Metabolites detected in human T47D breast cancer cells by reversed-phase positive-mode LC-MS

The samples are T47D breast cancer cells, a hormone receptor-positive line with an activating PIK3CA mutation, extracted in cold 80% methanol. They include parental cells, an alpelisib-resistant subline and an ATG7 knockout lacking canonical autophagy. Each was untreated or given metformin, which inhibits mitochondrial complex I, for 2 or 5 days. The names were reported for all samples combined.

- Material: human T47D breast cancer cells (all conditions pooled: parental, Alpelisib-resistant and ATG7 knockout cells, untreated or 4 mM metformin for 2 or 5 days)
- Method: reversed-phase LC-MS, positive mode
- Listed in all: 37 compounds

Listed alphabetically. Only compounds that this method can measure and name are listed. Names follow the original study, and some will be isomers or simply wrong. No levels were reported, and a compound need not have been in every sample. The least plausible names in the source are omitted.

2-Aminobutyric acid; 3-Hydroxybutyrylcarnitine; AMP; Arginine; Creatine; Cytidine; gamma-Glu-Cys; Glutamic acid; Glutathione; Glutathione disulfide; Glycerophosphocholine; Glycerophosphoethanolamine; Guanosine; Histidine; Hypoxanthine; Isocitric acid; Isoleucine; Kynurenine; LPC 15:0; LPC 16:1; LPC 18:1; Methionine; Methionine sulfoxide; N1-Acetylspermidine; NAD+; Ophthalmic acid; Phenylalanine; Phosphocholine; Proline; Pyridoxine.
Pyroglutamic acid; Serine; Spermidine; Spermine; Sphinganine; Tyrosine; Valine.

Several amino acids are present, together with the glutathione system: gamma-glutamylcysteine, reduced and oxidized glutathione, and ophthalmic acid, a glutathione analogue made from 2-aminobutyrate, which was also detected. The polyamines spermidine and spermine and their catabolite N1-acetylspermidine appear. NAD+ and the choline head-group metabolites phosphocholine and glycerophosphocholine are also on the list.